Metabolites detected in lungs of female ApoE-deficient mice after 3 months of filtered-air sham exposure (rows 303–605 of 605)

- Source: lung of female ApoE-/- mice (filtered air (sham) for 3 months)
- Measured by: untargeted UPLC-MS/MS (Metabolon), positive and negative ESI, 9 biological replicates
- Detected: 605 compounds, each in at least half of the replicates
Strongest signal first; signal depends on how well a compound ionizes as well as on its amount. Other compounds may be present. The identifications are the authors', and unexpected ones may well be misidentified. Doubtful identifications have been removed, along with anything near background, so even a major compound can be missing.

Phosphocreatine; CAR 20:3 (tentative); CAR 20:2 (tentative); S-Adenosylmethionine; Methylmalonic acid; LPE 18:2 (tentative); LPG 18:0; LPS 18:1; PG 18:0_18:2 (tentative); N-Acetylglutamic acid; Oleoyl ethanolamide.
PE P-18:0/18:1; CAR 18:3 (tentative); Gluconic acid: detected in 7 of 9; CAR 12:1; FA 22:2; 1-Methylhistidine; MG 18:3; Cer 42:3;O2 (tentative): detected in 8 of 9; LPE P-18:1 (tentative); Anserine; PI 18:0_20:4.
PS 18:0_20:4; 2'-CMP or 3'-CMP; CAR 3:0;DC; 2-Hydroxybutyric acid or 2-Hydroxyisobutyric acid; SM 18:1;O2/23:0 (tentative); Pyridoxal; SM 39:2;O2 (tentative): detected in 8 of 9; N5-Acetylornithine; 2-Hydroxy-3-methylbutyric acid; UDP-glucuronic acid; DG 34:3 (tentative).
3-Phosphoglyceric acid; 3-Hydroxystearic acid; LPI 16:0 (tentative); PE 18:2_20:4 (tentative); PG 18:1_18:1; Adenylosuccinic acid; LPC 24:0; Succinylcarnitine; Maltotriose; CAR 15:0 (tentative); Fructose.
LPE 18:0 (tentative); Tartronic acid; C-Glycosyltryptophan; DG 18:2_18:2 (tentative); 1-Methylnicotinamide; Sarcosine; Glycerol; Hippuric acid; Cys-Gly; Guanine; Mannitol or Sorbitol.
Fructose 6-phosphate; Ribose 1-phosphate; PC 16:1_18:3 (tentative); CAR 20:0 (tentative); N1-Methyl-4-pyridone-3-carboxamide; N-Acetylglucosaminylasparagine; Serotonin; MG 22:6 (tentative); CAR 24:1 (tentative); 6-Oxopiperidine-2-carboxylic acid; 5-Hydroxyindoleacetic acid.
CAR 24:0 (tentative); Mannose; SM 18:2;O2/23:1 (tentative): detected in 8 of 9; 7-Ketocholesterol; Dihydroxyacetone phosphate; N-Palmitoyltaurine; DG 18:0_18:2 (tentative); MG 20:2; Prostaglandin E1; SM 39:1;O2 (tentative); Glutaric acid.
LPC 18:3 (tentative); N1-Acetylspermidine or N8-Acetylspermidine; Dodecanedioic acid; Mannose 6-phosphate; Undecanedioic acid; Ribose; CDP-choline; Cholest-4-en-3-one; DG 16:0_20:3 (tentative); CAR 10:0; PI 16:0_18:2.
DG 18:1_18:1 (tentative); FA 22:3 (tentative): detected in 7 of 9; CAR 22:6 (tentative); DG 16:0_16:0 (tentative): detected in 8 of 9; DG 18:0_22:6 (tentative): detected in 8 of 9; gamma-Glu-Ala; UDP-glucose; Cysteine-glutathione disulfide; 3-Hydroxyisobutyric acid; 14-HDoHE or 17-HDoHE; epsilon-(gamma-Glutamyl)lysine.
DG 16:1_18:2 (tentative); Maltose; Acetylglycine; Campesterol; 4-Hydroxyphenyllactic acid; Arabitol or Xylitol; Cystathionine; DG 18:2_20:4 (tentative): detected in 8 of 9; N-Oleoyl taurine; Homoarginine; Azelaic acid.
Retinal; DG 32:1 (tentative); FA 22:3: detected in 7 of 9; Thiamine; CAR 22:1 (tentative); Pyridoxamine; N-Stearoyltaurine; Cysteinesulfinic acid; UDP-N-acetylglucosamine or UDP-N-acetylgalactosamine; Inositol 1-phosphate; Pyroglutamine (tentative).
Suberic acid; 3-Hydroxyisovaleric acid; 1-Pyrroline-5-carboxylic acid; N-Acetylthreonine; Sebacic acid; Stearidonic acid; DG 18:2_22:6 (tentative); gamma-Glu-Val; 3-Hydroxyhexanoylcarnitine; NAD+; Catechol sulfate.
Phosphoenolpyruvic acid; MG 20:2 (tentative); SM 18:2;O2/18:1 (tentative): detected in 8 of 9; ADP-ribose; SPH 17:1;O2; Bilirubin; Linoleoyl ethanolamide; N-Methylproline: detected in 7 of 9; LPS 16:0 (tentative); Deoxycytidine; Argininosuccinic acid.
PE 18:2_18:2 (tentative); Methyl glucopyranoside; MG 20:3 (tentative); 1-Methyladenosine; 4-Hydroxyglutamic acid: detected in 7 of 9; SM 38:0;O2 (tentative): detected in 8 of 9; CAR 22:0 (tentative): detected in 8 of 9; 3-Methylhistidine: detected in 7 of 9; Pseudouridine; LPI 18:1 (tentative); UDP.
Adenosine 2'-phosphate; Imidazoleacetic acid; Malonic acid: detected in 8 of 9; Ribitol; CAR 22:4 (tentative); Hercynine (tentative); Cer 18:1;O2/18:0 (tentative): detected in 8 of 9; Tetradecanedioic acid; Salicylic acid; 3-Hydroxydodecanoic acid; Pantetheine.
Ribulose or Xylulose: detected in 8 of 9; Imidazolelactic acid; Riboflavin; Indolelactic acid; Nicotinamide riboside; CDP-ethanolamine; Homocitrulline; 2-Hydroxyadipic acid; Octadecenedioic acid (tentative); Pro-Hyp: detected in 8 of 9; ADP.
Glycerophosphoinositol (tentative); 6-Phosphogluconic acid; Maltotetraose; 4-Pyridoxic acid; Corticosterone; cAMP; 3-Hydroxyadipic acid (tentative); SM 18:0;O2/14:0 (tentative): detected in 8 of 9; Imidazolepropionic acid: detected in 8 of 9; CAR 18:1;DC (tentative); UDP-galactose.
Heme: detected in 5 of 9; Pyridoxal 5'-phosphate: detected in 8 of 9; Putrescine; GDP-fucose; N-Linoleoyltaurine (tentative); 2-Aminophenol sulfate; Biliverdin; Thymidine; 12,13-DiHOME: detected in 8 of 9; SM 32:2;O2 (tentative); SM 18:0;O2/22:0 (tentative): detected in 7 of 9.
3-Hydroxydecanoic acid; CAR 22:2 (tentative): detected in 8 of 9; Pyridoxamine 5'-phosphate; N-Acetylputrescine; PC 18:0_18:0: detected in 7 of 9; N-Formylmethionine; Succinyladenosine; N-Palmitoylglycine; Palmitoylcholine; Deoxycholic acid: detected in 8 of 9; Thiamine monophosphate.
Cysteic acid; Guanidinoethyl sulfonate; Cer 18:0;O2/16:0: detected in 8 of 9; Phenyllactic acid; gamma-Glu-Leu; FA 24:6; Ribulose 5-phosphate or Xylulose 5-phosphate; Cinnamoylglycine; Quinolinic acid; CAR 22:5 (tentative): detected in 6 of 9; 2-Methylcitric acid or Homocitric acid.
4-Hydroxynonenal glutathione; Xanthosine; 3-(3-Hydroxyphenyl)propionic acid sulfate; Indole-3-propionic acid; 9,10-DiHOME: detected in 8 of 9; 3-Methyl-2-oxobutanoic acid: detected in 8 of 9; Carboxyethyl-GABA: detected in 6 of 9; SPB 16:1;O2 (tentative): detected in 8 of 9; CAR 18:0;DC (tentative): detected in 8 of 9; SM 31:1;O2 (tentative): detected in 8 of 9; FMN.
o-Cresol sulfate; Carbamoylaspartic acid; PE 16:0_16:0 (tentative): detected in 8 of 9; DG 14:0_16:0: detected in 6 of 9; N-Acetylasparagine: detected in 8 of 9; LPI 18:2 (tentative); FA 16:1;DC (tentative); beta-Muricholic acid: detected in 7 of 9; Taurocholic acid; Phenylacetylglycine; Hydrocinnamic acid: detected in 7 of 9.
N2-Acetyllysine; gamma-Glu-His: detected in 8 of 9; p-Cresol sulfate; Guanidinosuccinic acid; N-Acetylleucine; DG 18:2_18:3 (tentative): detected in 8 of 9; Dihydrouridine; Deoxyuridine: detected in 8 of 9; Glycerophosphoserine (tentative); Caffeic acid sulfate: detected in 7 of 9; N-Acetyltryptophan.
S1P: detected in 8 of 9; Guaiacol sulfate; Isovalerylglycine: detected in 7 of 9; Galactose 1-phosphate: detected in 6 of 9; S-Lactoylglutathione: detected in 6 of 9; 5-Methyltetrahydrofolic acid; AICAR: detected in 7 of 9; Glutarylcarnitine: detected in 7 of 9; 3-Hydroxyoctanoic acid: detected in 7 of 9; Palmitoleoyl ethanolamide (tentative): detected in 7 of 9; Spermine.
N-Palmitoleoyltaurine (tentative): detected in 5 of 9; Hexanoylglycine: detected in 8 of 9; N-Acetylphenylalanine; N1-Methyl-2-pyridone-5-carboxamide: detected in 8 of 9; gamma-Glu-Ile (tentative): detected in 5 of 9; N-Acetylmethionine sulfoxide: detected in 6 of 9; beta-Citrylglutamic acid; CMP-N-acetylneuraminic acid: detected in 7 of 9; gamma-Glu-Met: detected in 5 of 9; Phe-Gly; Dihydrobiopterin.
Cholic acid: detected in 5 of 9; N6-Acetyllysine: detected in 8 of 9; 4-Hydroxyphenylpyruvic acid: detected in 6 of 9; Methionine sulfone: detected in 7 of 9; CAR 4:0;DC: detected in 5 of 9; 4-Methylcatechol sulfate: detected in 8 of 9; dCMP: detected in 7 of 9; Desmosterol: detected in 5 of 9; 1-Carboxyethylleucine; 1-Carboxyethylphenylalanine; 1-Carboxyethylvaline.
Pterin: detected in 6 of 9; Ferulic acid 4-sulfate: detected in 5 of 9; p-Cresol glucuronide (tentative): detected in 7 of 9; N-Formylanthranilic acid: detected in 8 of 9; Tyr-Gly; Tauromuricholic acid: detected in 5 of 9; Butyrylglycine: detected in 5 of 9; N-Acetyltyrosine: detected in 7 of 9; N-Acetylisoleucine: detected in 8 of 9; Leu-Gly: detected in 7 of 9; Deoxyinosine: detected in 8 of 9.
Phe-Ala: detected in 7 of 9; N-Acetylvaline: detected in 6 of 9; gamma-Glu-Trp: detected in 5 of 9; Ile-Gly: detected in 5 of 9; Thr-Phe: detected in 5 of 9; 1-Carboxyethylisoleucine: detected in 5 of 9.